# Serum metabolome of wild-type FVB mice on a purified low-fat control diet (rows 1–343 of 687)

Blood serum was taken by cardiac puncture from 24-week-old wild-type FVB mice that had eaten a purified control diet with 10% of calories from fat for 21 weeks. Samples were collected in the morning to limit circadian variation. Metabolites were profiled with an untargeted liquid chromatography–tandem mass spectrometry platform that matches compounds against a library of authenticated standards. These mice are the non-transgenic, normal-diet reference for a study of how an obesogenic diet and MYC-driven prostate cancer interact.

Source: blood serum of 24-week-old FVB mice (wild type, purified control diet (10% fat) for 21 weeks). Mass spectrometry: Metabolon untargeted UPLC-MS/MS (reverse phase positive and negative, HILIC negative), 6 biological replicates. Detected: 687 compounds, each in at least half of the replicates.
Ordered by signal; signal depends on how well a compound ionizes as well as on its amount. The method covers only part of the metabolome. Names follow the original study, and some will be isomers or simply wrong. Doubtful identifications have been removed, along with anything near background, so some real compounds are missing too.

1. PC 16:0_18:2
2. PC 18:0_18:2 (tentative)
3. PC 16:0_18:1
4. Glutamine
5. LPC 16:0
6. PC 16:0_20:4
7. Glucose
8. Lactic acid
9. Valine
10. PC 16:0_22:6
11. PC 18:0_20:4
12. Oleic acid or Vaccenic acid
13. LPC 18:0
14. Palmitic acid
15. Proline
16. Leucine
17. Lysine
18. Arginine
19. Phenylalanine
20. PC 16:0_20:3 (tentative)
21. PC 18:0_18:1
22. CAR 2:0
23. LPC 18:2
24. Succinic acid
25. Isoleucine
26. Tryptophan
27. Threonine
28. Cholesterol
29. Methionine
30. Alanine
31. Betaine
32. Carnitine
33. LPC 18:1
34. Linoleic acid
35. SM 18:1;O2/24:1 or SM 18:2;O2/24:0 (tentative)
36. Glycerophosphocholine
37. Palmitoleic acid
38. Citrulline
39. PC 18:0_22:6
40. Stearic acid
41. Choline
42. Threonic acid
43. SM 34:1;O2
44. PC 18:1_18:2 (tentative)
45. LPC 20:4 (tentative)
46. SM 18:1;O2/22:0 (tentative)
47. Malic acid
48. Tyrosine
49. 2-Oxoglutaric acid
50. Urea
51. Glutamic acid
52. Ornithine
53. PC 18:2_18:2
54. PC 18:1_22:6 (tentative)
55. Asparagine
56. alpha-Tocopherol
57. Fructoselysine
58. Taurine
59. PC 18:1_18:1
60. Serine
61. SM 18:1;O2/22:1 or SM 18:2;O2/22:0 or SM 16:1;O2/24:1 (tentative)
62. PC 16:0_16:0
63. PC 16:1_18:2 (tentative)
64. Arachidonic acid
65. PC 16:0_16:1 (tentative)
66. Hydroxyproline
67. Stearamide
68. AMP
69. Serotonin
70. Myristic acid
71. SM 42:3;O2 (tentative)
72. Glycine
73. PC 18:2_20:4 (tentative)
74. SM 18:2;O2/16:0 or SM 18:1;O2/16:1 (tentative)
75. PE 18:0_20:4
76. SM 18:1;O2/24:0
77. CAR 4:0
78. PI 18:0_20:4
79. SM 18:1;O2/23:0 (tentative)
80. PC 16:0_18:0
81. Erythronic acid (tentative)
82. Heptadecenamide (tentative)
83. PC 16:0_18:3 (tentative)
84. Pipecolic acid
85. LPC 16:1 (tentative)
86. 5-Aminovaleric acid betaine
87. PE 18:0_18:2 (tentative)
88. Docosahexaenoic acid
89. Fructose
90. Adenosine
91. Linolenamide (tentative)
92. SM 41:2;O2 (tentative)
93. Citric acid
94. CAR 3:0
95. Cystine
96. Sulfate (tentative)
97. Ribulonic acid or Xylulonic acid or Lyxonic acid (tentative)
98. Allantoin
99. FA 18:3
100. 12-HETE
101. FA 20:1
102. Aspartic acid
103. Heptadecanamide (tentative)
104. Eicosenamide (tentative)
105. SM 33:1;O2 (tentative)
106. SM 38:1;O2 (tentative)
107. Palmitamide
108. Myristoleamide (tentative)
109. Gulonic acid (tentative)
110. MG 18:1
111. 3-Hydroxybutyric acid
112. Pantothenic acid
113. PE 16:0_22:6 (tentative)
114. Dimethylglycine
115. 2-Hydroxybutyric acid or 2-Hydroxyisobutyric acid
116. Glyceric acid
117. 3-Hydroxy-3-methylglutaric acid
118. Deoxycarnitine
119. PE P-18:0/20:4 (tentative)
120. SM 39:1;O2 (tentative)
121. PE 16:0_20:4 (tentative)
122. CAR 18:1
123. FA 14:1
124. Orotic acid
125. 3-Ureidopropionic acid
126. LPE 20:4 (tentative)
127. Uric acid
128. gamma-Glu-Gln
129. N6,N6,N6-Trimethyllysine
130. FA 20:3
131. SM 18:1;O2/18:0
132. LPE 18:0
133. 4-Hydroxybutyric acid
134. PE 18:1_20:4 (tentative)
135. Fumaric acid
136. LPC 16:0 (tentative)
137. 2,3-Dihydroxybutyric acid
138. Mannose
139. PE P-16:0/20:4 (tentative)
140. LPE 16:0
141. Ethylmalonic acid
142. SM 18:1;O2/14:0 or SM 16:1;O2/16:0 (tentative)
143. Phenylacetylglycine
144. Phosphate
145. MG 18:2
146. Histidine
147. N,N,N-Trimethyl-alanylproline betaine
148. Malonic acid
149. 2-Aminoadipic acid
150. Ribonic acid
151. Succinylcarnitine
152. LPE 18:2 (tentative)
153. SM 40:3;O2 (tentative)
154. Eicosadienamide (tentative)
155. PE 16:0_18:2
156. Methionine sulfoxide
157. Arachidic acid
158. Methylmalonic acid
159. Retinol
160. 3-Hydroxyisobutyric acid
161. Campesterol
162. Phosphocholine
163. LPI 20:4 (tentative)
164. PI 16:0_20:4 (tentative)
165. 1-Ribosylimidazoleacetic acid (tentative)
166. MG 16:0
167. FA 22:5
168. Pentadecanoic acid
169. SM 18:0;O2/16:0 (tentative)
170. N6-Methyllysine
171. Nicotinamide
172. Mannitol or Sorbitol
173. FA 17:1
174. Uridine
175. 1,5-Anhydroglucitol
176. Lauric acid
177. SM 18:1;O2/18:1 or SM 18:2;O2/18:0
178. 2-O-Methylascorbic acid
179. Heptadecanoic acid
180. PE 18:0_22:6 (tentative)
181. DG 18:1_18:2
182. SM 38:2;O2 (tentative)
183. p-Cresol sulfate
184. Phenol sulfate
185. PE 16:0_18:1
186. Formiminoglutamic acid
187. Inosine
188. Arabonic acid or Xylonic acid
189. Glutaric acid
190. PE 18:0_18:1
191. N-Acetylserine
192. Nicotinamide N-oxide
193. Bilirubin
194. LPE 18:1
195. PE P-18:0/18:2 (tentative)
196. Pyruvic acid
197. Mead acid
198. SM 39:2;O2 (tentative)
199. GMP
200. 3-Methyl-2-oxobutanoic acid
201. Glycerol 3-phosphate
202. gamma-Glu-Thr
203. gamma-Glu-Val
204. FA 22:4
205. Kynurenine
206. myo-Inositol
207. CAR 18:0
208. PE 18:1_22:6 (tentative)
209. PC 18:2_18:3 (tentative)
210. Homocitrulline
211. gamma-Glu-Lys
212. gamma-Glu-Gly
213. LPC 24:0
214. PI 18:1_20:4 (tentative)
215. FA 22:1
216. Pro-Hyp
217. 3-Hydroxyisovalerylcarnitine
218. CAR 4:0;OH
219. LPC 18:3 (tentative)
220. Phosphoethanolamine
221. Aconitic acid
222. Cysteine-glutathione disulfide
223. HexCer 18:1;O2/16:0
224. N-Acetylalanine
225. EPA
226. PC 14:0_16:0
227. 3,4-Dihydroxybutyric acid
228. Oxalic acid
229. FA 14:2 (tentative)
230. Indolelactic acid
231. Trimethylamine N-oxide
232. beta-Alanine
233. PC 14:0_20:4 (tentative)
234. Pyridoxal
235. Pyroglutamic acid
236. HexCer 16:1;O2/24:1 or HexCer 18:1;O2/22:1 (tentative)
237. Guanidinosuccinic acid
238. Indoxyl sulfate
239. 4-Hydroxyphenyllactic acid
240. DG 18:2_18:2 (tentative)
241. Nonadecanoic acid
242. 1-Methyl-4-imidazoleacetic acid
243. SM 35:1;O2
244. Acetylglycine
245. gamma-Glu-Leu
246. PC P-16:0/18:1 (tentative)
247. 3-Hydroxyadipic acid (tentative)
248. FA 19:1
249. N,N-Dimethylalanine
250. SM 37:1;O2 (tentative)
251. 2-Oxoarginine (tentative)
252. N6,N6-Dimethyllysine | detected in 3 of 6
253. Glucuronic acid
254. Imidazolelactic acid
255. Glycerol
256. gamma-Glu-Met
257. N-Acetylglutamine
258. SM 18:1;O2/16:0;O
259. Homoarginine
260. Pseudouridine
261. N-Acetylaspartic acid
262. PC P-16:0/16:0 (tentative)
263. Cer 18:1;O2/16:0
264. PE P-16:0/18:1 (tentative)
265. Carnosine
266. CAR 6:0
267. Cystathionine
268. DG 18:1_18:1 (tentative)
269. gamma-Glu-Ser
270. Uracil
271. CAR 14:1 (tentative)
272. Mannonic acid (tentative)
273. CAR 16:1 (tentative)
274. 2-Hydroxypalmitic acid
275. CAR 14:0
276. N-Monomethylarginine
277. SM 18:2;O2/23:1 (tentative)
278. 13-HODE or 9-HODE
279. gamma-Glu-Tyr
280. 2-Oxoglutaramic acid (tentative)
281. 3-Hydroxystearic acid
282. N-Acetylglucosamine or N-Acetylgalactosamine
283. Glutathione disulfide
284. Gluconic acid
285. 2-Hydroxy-3-methylbutyric acid
286. MG 16:1 (tentative)
287. FA 16:2
288. LPI 16:0 (tentative)
289. Palmitoylcholine
290. Adenine
291. Corticosterone
292. 1-Methylnicotinamide
293. CAR 5:0
294. Trigonelline
295. 3-Methyl-2-oxovaleric acid
296. DG 16:0_18:2 (tentative) | detected in 5 of 6
297. 2-Hydroxystearic acid
298. Tartaric acid
299. gamma-Glu-Cit (tentative)
300. 1-Methyladenosine
301. Orotidine
302. LPC P-16:0 (tentative)
303. Creatine
304. Sarcosine
305. Hippuric acid
306. Spermidine
307. LPE 18:0 (tentative)
308. PE P-18:0/18:1
309. beta-Sitosterol
310. Methylsuccinic acid
311. 5'-Methylthioadenosine
312. N1-Methyl-4-pyridone-3-carboxamide
313. Imidazolepropionic acid
314. SM 18:0;O2/22:0 (tentative)
315. Cytidine
316. 2-Oxoadipic acid
317. gamma-Glu-Phe
318. Maleic acid
319. DG 34:3 (tentative)
320. 14-HDoHE or 17-HDoHE
321. gamma-Glu-Ile (tentative)
322. SM 18:2;O2/24:2 (tentative)
323. 16-Hydroxyhexadecanoic acid
324. LPE P-16:0 (tentative)
325. Xanthine
326. Thioproline
327. Sphinganine 1-phosphate
328. PI 16:0_18:2
329. Citraconic acid or Glutaconic acid
330. Glycerophosphoethanolamine
331. Hexanoylglycine
332. Isocitric acid
333. S1P
334. LPI 18:0
335. LPI 18:2 (tentative)
336. 12-HEPE
337. Ketoleucine
338. SM 18:2;O2/18:1 (tentative)
339. Picolinic acid
340. N-Acetylphenylalanine
341. N-Acetylarginine
342. Capric acid | detected in 5 of 6
343. DG 16:1_18:2 (tentative)

Phosphatidylcholines and lysophosphatidylcholines with palmitate, stearate, linoleate and arachidonate chains lead the list, alongside glutamine, glucose, lactate and the branched-chain amino acids, as expected for mouse serum. Signal intensity in an untargeted survey depends on how well each compound ionizes, so the ordering is only a rough guide to relative amounts.